Title: Plasma metabolites of older Han Chinese women measured by positive-mode HILIC LC-MS

Blood plasma was collected from women in a community-based aging cohort in western China, some of whom had sarcopenia, the age-related loss of muscle mass and strength. Polar metabolites were profiled by hydrophilic interaction chromatography coupled to positive-mode mass spectrometry, suited to amino acids, acylcarnitines, choline compounds and lysophospholipids. Sarcosine (N-methylglycine) is the metabolite the study links to muscle maintenance in aging.

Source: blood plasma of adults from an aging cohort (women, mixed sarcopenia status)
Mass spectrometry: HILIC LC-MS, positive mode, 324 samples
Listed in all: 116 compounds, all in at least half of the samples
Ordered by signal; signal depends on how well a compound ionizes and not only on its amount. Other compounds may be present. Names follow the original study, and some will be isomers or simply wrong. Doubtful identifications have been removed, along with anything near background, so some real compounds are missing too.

Carnitine
Betaine
Creatinine
LPC 16:0
LPC 18:2
Choline
CAR 2:0
LPC 18:0
LPC 18:1
Glutamine
Creatine
Proline
Leucine
Arginine
Isoleucine
Phenylalanine
Ornithine
Bilirubin
CAR 3:0
LPC 16:1
Citrulline
LPC 14:0
Valine
Pipecolic acid
Alanine
CAR 4:0
Threonine
Tryptophan
Trimethylamine N-oxide
CAR 14:1
CAR 18:1
Trigonelline
LPE 18:0
N-Acetylalanine
Cystine
CAR 8:0
N-Acetylornithine
GABA
Glutamic acid
CAR 6:0
1-Methylnicotinamide
CAR 18:2
CAR 16:0
CAR 12:0
Asparagine
Methionine
ADMA
LPC 20:1
LPE 20:4
CAR 8:0;OH
LPE 18:1
Glu-Gln
LPE 16:0
Serine
1-Methyladenosine
Nicotinamide
CAR 16:1
Glycochenodeoxycholic acid
LPE 22:6
Pantothenic acid
LPE 20:1
7-Methylguanine
CAR 18:0
Ile-Ala
CAR 10:0;OH
N-Acetyllysine
Guanidoacetic acid
CAR 14:0
Sarcosine
Methionine sulfoxide
Glycine
LPC 20:0
Methylimidazoleacetic acid
N1-Acetylspermidine
LPC 22:1
Cholesterol or Lathosterol
Cadaverine
CAR 9:0
CAR 16:2
Kynurenine
Taurine
4-Acetamidobutanoic acid
CAR 18:3
Succinylcarnitine
CAR 11:0
Val-Pro
CAR 12:0;OH
Gly-Glu
Homocitrulline
CAR 14:1;OH
CAR 5:1
LPE 22:5
3-Methylglutaric acid
Palmitamide
3-Hydroxyisovalerylcarnitine
Biotin
LPE 20:3
3alpha,7alpha-Dihydroxycoprostanic acid
3-Hydroxyanthranilic acid
CAR 4:0;OH
CAR 3:0;DC
N-Acetylhistidine
Glu-Leu or Glu-Ile
2-Pyrrolidinone
Oleamide
Isovalerylglycine or 2-Methylbutyrylglycine or 5-Acetamidovaleric acid
Biliverdin
Phe-Trp
Glycocholic acid
Asp-Gly
5-Hydroxytryptophan
Glu-Phe
Nicotinamide riboside
Kynurenic acid
Glu-Tyr
Sphinganine

Carnitine, betaine, creatinine and lysophosphatidylcholines, chiefly LPC 16:0 and LPC 18:2, give the strongest signals, followed by choline, acetylcarnitine, glutamine and creatine. A broad series of short- to long-chain acylcarnitines is present, reflecting fatty acid transport into mitochondria. Sarcosine is detected but with comparatively weak signal.